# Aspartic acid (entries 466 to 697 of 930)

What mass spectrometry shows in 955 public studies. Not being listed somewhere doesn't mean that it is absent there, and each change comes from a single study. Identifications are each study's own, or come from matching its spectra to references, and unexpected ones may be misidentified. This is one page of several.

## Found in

mIMCD-3 cells (Mus musculus) | 1 study
uterus (Mus musculus) | 1 study
peritoneal macrophages (Mus musculus) | 1 study
renal cortex (Mus musculus) | 1 study
renal medulla (Mus musculus) | 1 study
macrophages (Mus musculus) | 1 study
striatum (Mus musculus) | 1 study
spleen (Mus musculus) | 1 study
spleen (Mus musculus with Vibrio parahaemolyticus) | 1 study
bone marrow stromal cells (Mus musculus) | 1 study
bone marrow monocytes (Mus musculus) | 1 study
Hoxb8-ER immortalized myeloid progenitors (Mus musculus) | 1 study
cultured cells (Mycobacterium tuberculosis) | 1 study
post-larva (Mytilus edulis) | 1 study
leaf (Nicotiana benthamiana) | 1 study
leaf (Nicotiana tabacum with Enterobacter hormaechei) | 1 study
root (Nicotiana tabacum) | 1 study
cultured cells (Nostoc sp.) | 1 study
head kidney monocytes/macrophages (Oreochromis niloticus) | 1 study
blood serum (Oreochromis niloticus) | 1 study
longissimus dorsi muscle (Oryctolagus cuniculus) | 1 study
abdominal aorta (Oryctolagus cuniculus) | 1 study
developing grain (Oryza sativa) | 1 study
leaf (Oryza sativa) | 1 study
seedling (Oryza sativa) | 1 study
leaf (Osmanthus fragrans) | 1 study
blood serum (Ovis aries) | 1 study
blood plasma (Ovis aries) | 1 study
colonic contents (Ovis aries) | 1 study
rumen contents (Ovis aries) | 1 study
root (Paeonia lactiflora) | 1 study
fruit (Panax ginseng) | 1 study
root (Panicum virgatum with Laccaria bicolor) | 1 study
feces (Panthera tigris altaica) | 1 study
rhizome (Paris polyphylla) | 1 study
gill (Penaeus vannamei) | 1 study
hepatopancreas (Penaeus vannamei) | 1 study
mycelium (Penicillium italicum) | 1 study
root (Peucedanum praeruptorum) | 1 study
stem (Peucedanum praeruptorum) | 1 study
leaf (Peucedanum praeruptorum) | 1 study
flower (Peucedanum praeruptorum) | 1 study
fruit (Peucedanum praeruptorum) | 1 study
cultured cells (Phaeodactylum tricornutum) | 1 study
pod (Phaseolus vulgaris) | 1 study
leaf (Piper sarmentosum) | 1 study
flower (Piper sarmentosum) | 1 study
fruit (Piper sarmentosum) | 1 study
root (Piper sarmentosum) | 1 study
stem (Piper sarmentosum) | 1 study
leaf (Pisum sativum) | 1 study
hemolymph (Plagiodera versicolora) | 1 study
leaf (Plantago lanceolata) | 1 study
fine root (Plantago lanceolata) | 1 study
leaf (Plantago media) | 1 study
fine root (Plantago media) | 1 study
phloem (Populus tremula) | 1 study
cambium (Populus tremula) | 1 study
expanding xylem (Populus tremula) | 1 study
mature xylem (Populus tremula) | 1 study
root (Populus tremula × Populus tremuloides) | 1 study
root (Populus trichocarpa) | 1 study
root (Populus x canescens) | 1 study
root (Populus x canescens with Paxillus involutus) | 1 study
cultured cells (Prochlorococcus marinus) | 1 study
cultured cells (Proteus mirabilis) | 1 study
leaf (Prunella vulgaris) | 1 study
fine root (Prunella vulgaris) | 1 study
root (Prunus mume with Prunus persica) | 1 study
root (Prunus mume) | 1 study
stem (Prunus mume) | 1 study
stem (Prunus mume with Prunus persica) | 1 study
cultured cells (Prymnesium polylepis) | 1 study
cultured cells (Pseudomonas protegens) | 1 study
cultured cells (Pseudomonas umsongensis) | 1 study
colon contents (Rattus norvegicus) | 1 study
brain (Rattus norvegicus) | 1 study
colon (Rattus norvegicus) | 1 study
lung (Rattus norvegicus) | 1 study
myocardium (Rattus norvegicus) | 1 study
trigeminal nucleus caudalis (Rattus norvegicus) | 1 study
urine (Rattus norvegicus) | 1 study
blood plasma (Rattus norvegicus) | 1 study
INS-1 cells (Rattus norvegicus) | 1 study
NRK-49F cells (Rattus norvegicus) | 1 study
feces (Rhinolophus ferrumequinum) | 1 study
cultured cells (Roseovarius nubinhibens) | 1 study
bark (Salix integra) | 1 study
bark (Salix miyabeana) | 1 study
flower (Salix songarica) | 1 study
leaf (Salix songarica) | 1 study
bark (Salix × jiangsuensis) | 1 study
gill (Scapharca subcrenata) | 1 study
shoot (Secale cereale) | 1 study
intestine (Seriola dumerili) | 1 study
midgut (Sesamia inferens) | 1 study
liver (Silurus meridionalis) | 1 study
intestinal contents (Siniperca chuatsi) | 1 study
leaf (Solanum habrochaites) | 1 study
glandular trichome (Solanum habrochaites) | 1 study
root tip (Solanum lycopersicum) | 1 study
ovary (Solanum lycopersicum) | 1 study
glandular trichome (Solanum lycopersicum) | 1 study
shoot (Solanum tuberosum) | 1 study
leaf (Solanum tuberosum with Phytophthora infestans) | 1 study
whole plant (Spirodela polyrhiza) | 1 study
biofilm (Staphylococcus aureus) | 1 study
cultured cells (Streptococcus pyogenes) | 1 study
cultured cells (Streptomyces clavuligerus) | 1 study
cultured cells (Streptomyces virginiae) | 1 study
embryo (Strongylocentrotus purpuratus) | 1 study
oocytes (Sus scrofa) | 1 study
blood plasma (Sus scrofa) | 1 study
cecal content (Sus scrofa) | 1 study
cervix (Sus scrofa) | 1 study
endometrium (Sus scrofa) | 1 study
colon contents (Sus scrofa) | 1 study
jejunum (Sus scrofa) | 1 study
milk (Sus scrofa) | 1 study
liver (Sus scrofa) | 1 study
ileum (Sus scrofa) | 1 study
Sertoli cells (Sus scrofa) | 1 study
jejunal contents (Sus scrofa) | 1 study
cultured cells (Synechococcus sp.) | 1 study
feces (Taeniopygia guttata) | 1 study
leaf (Taraxacum officinale) | 1 study
fine root (Taraxacum officinale) | 1 study
pupa (Telenomus remus) | 1 study
cultured cells (Thalassiosira sp.) | 1 study
larva (Thitarodes xiaojinensis with Ophiocordyceps sinensis) | 1 study
feces (Trachemys scripta elegans) | 1 study
fruiting body (Tremella fuciformis) | 1 study
leaf (Trisetum flavescens) | 1 study
fine root (Trisetum flavescens) | 1 study
spike (Triticum aestivum) | 1 study
grain flour (Triticum aestivum) | 1 study
grain (Triticum aestivum) | 1 study
leaf (Triticum aestivum with Zymoseptoria tritici) | 1 study
grain (Triticum turgidum) | 1 study
epimastigotes (Trypanosoma cruzi) | 1 study
leaf (Undaria pinnatifida) | 1 study
mycelium (Verticillium dahliae) | 1 study
cultured cells (Vibrio parahaemolyticus) | 1 study
leaf (Vicia cracca) | 1 study
fine root (Vicia cracca) | 1 study
flower (Vitex negundo) | 1 study
stem (Vitex negundo) | 1 study
leaf (Vitex negundo) | 1 study
berry (Vitis vinifera) | 1 study
cane (Vitis vinifera) | 1 study
salt marsh sediment (microbial community) | 1 study
grassland soil (microbial community) | 1 study
pasture forage (microbial community) | 1 study
rhizosphere soil (microbial community with Nicotiana tabacum with Glycine max) | 1 study
compost (microbial community) | 1 study
forest soil (microbial community) | 1 study
aerobic granular sludge (microbial community) | 1 study
cultured cells (microbial community) | 1 study
hindgut (microbial community with Apis mellifera) | 1 study
facial skin (microbial community with Mus musculus) | 1 study
compost (microbial community with Agaricus bisporus) | 1 study
rhizosphere (microbial community with Nicotiana tabacum) | 1 study
fermented soybean (microbial community with Glycine max) | 1 study
kefir (microbial community with Bos taurus) | 1 study
supragingival dental plaque (microbial community with Homo sapiens) | 1 study
lake water (microbial community) | 1 study
seawater (microbial community) | 1 study
rhizosphere soil (microbial community with Arachis hypogaea) | 1 study
rhizosphere soil (microbial community with Glycine max) | 1 study

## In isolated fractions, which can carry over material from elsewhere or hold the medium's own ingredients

cultured cells, culture medium (Saccharomyces cerevisiae) | 3 studies
cultured cells, culture medium (Enterococcus faecalis) | 2 studies
cultured cells, culture medium (Enterococcus faecium) | 2 studies
cultured cells, culture medium (Escherichia coli) | 2 studies
cultured cells, culture medium (Akkermansia muciniphila) | 1 study
seedling, exudate (Arabidopsis thaliana) | 1 study
leaf surface, surface wash (Arabidopsis thaliana) | 1 study
cultured cells, culture medium (Aspergillus fumigatus) | 1 study
cultured cells, culture medium (Bacillus sp. HC-1) | 1 study
cultured cells, extracellular vesicles (Bacillus subtilis) | 1 study
cultured cells, culture medium (Bacillus subtilis) | 1 study
culture medium (Bos taurus with Candida albicans) | 1 study
culture medium (Bos taurus with Staphylococcus aureus) | 1 study
culture medium (Bos taurus with Candida albicans with Staphylococcus aureus) | 1 study
duodenum, mucus (Camelus bactrianus) | 1 study
jejunum, mucus (Camelus bactrianus) | 1 study
ileum, mucus (Camelus bactrianus) | 1 study
flower, culture medium (Dendrobium officinale) | 1 study
leaf, nanovesicles (Eruca vesicaria subsp. sativa) | 1 study
cultured cells, cell extract (Escherichia coli) | 1 study
culture medium (Escherichia coli) | 1 study
cell lysate, cell extract (Escherichia coli) | 1 study
cultured cells, culture medium (Gordonia sp. HAEJ-1) | 1 study
seawater, dissolved metabolites (Gorgonia ventalina) | 1 study
PANC-1 cells, culture medium (Homo sapiens) | 1 study
urine, extracellular vesicles (Homo sapiens) | 1 study
blastocyst, culture medium (Homo sapiens) | 1 study
gastric cancer organoids, culture medium (Homo sapiens) | 1 study
HCE-T cells, culture medium (Homo sapiens) | 1 study
red blood cells, erythrocytes (Homo sapiens) | 1 study
hepatocytes, culture medium (Homo sapiens) | 1 study
leaf, apoplast (Hordeum vulgare) | 1 study
leaf, apoplast (Hordeum vulgare with Xanthomonas translucens) | 1 study
cultured cells, culture medium (Lacticaseibacillus rhamnosus) | 1 study
cultured cells, culture medium (Lactiplantibacillus plantarum) | 1 study
leaf surface, surface exudates (Lactuca sativa with Escherichia coli) | 1 study
cultured cells, culture medium (Leucobacter sp. HA-1 with Bacillus sp. HC-1) | 1 study
cultured cells, culture medium (Leucobacter sp. HA-1 with Gordonia sp. HAEJ-1) | 1 study
cultured cells, culture medium (Limosilactobacillus fermentum) | 1 study
bone marrow, blood plasma (Macaca mulatta with Plasmodium knowlesi) | 1 study
root exudate, culture medium (Medicago sativa) | 1 study
proximal colon, mucus (Mus musculus) | 1 study
mid colon, mucus (Mus musculus) | 1 study
distal colon, mucus (Mus musculus) | 1 study
bone marrow-derived macrophages, culture medium (Mus musculus) | 1 study
MSIE cells, culture medium (Mus musculus) | 1 study
mammary epithelial organoids, culture medium (Mus musculus) | 1 study
mammary gland, culture medium (Mus musculus) | 1 study
adipocytes differentiated from stromal vascular cells, culture medium (Mus musculus) | 1 study
root, root exudates (Musa acuminata) | 1 study
seawater, dissolved metabolites (Plexaura homomalla) | 1 study
seawater, dissolved metabolites (Porites astreoides) | 1 study
seawater, dissolved metabolites (Pseudodiploria strigosa) | 1 study
seawater, dissolved metabolites (Ramicrusta textilis) | 1 study
cultured cells, culture medium (Rhizopus microsporus) | 1 study
seawater, dissolved metabolites (Siderastrea siderea) | 1 study
cultured cells, culture medium (Staphylococcus aureus) | 1 study
cultured cells, culture medium (Staphylococcus epidermidis) | 1 study
cultured cells, culture medium (Staphylococcus saprophyticus) | 1 study
cultured cells, culture medium (Streptomyces sp. HU2014) | 1 study
cultured cells, culture medium (Thalassiosira pseudonana) | 1 study
cultured cells, culture medium (Thalassiosira pseudonana with Ruegeria pomeroyi) | 1 study
cultured cells, culture medium (Thalassiosira pseudonana with Stenotrophomonas sp. SKA14) | 1 study